Lacto-N-fucopentaose III

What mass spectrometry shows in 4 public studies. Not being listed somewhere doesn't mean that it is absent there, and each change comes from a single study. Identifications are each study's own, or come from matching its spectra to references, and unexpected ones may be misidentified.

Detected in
- feces (Homo sapiens) | 2 studies
- breast milk (Homo sapiens) | 2 studies

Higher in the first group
- infants vs their mothers, 3 months postpartum — stool of human infants vs stool of postpartum mothers — 44000-fold (n=41)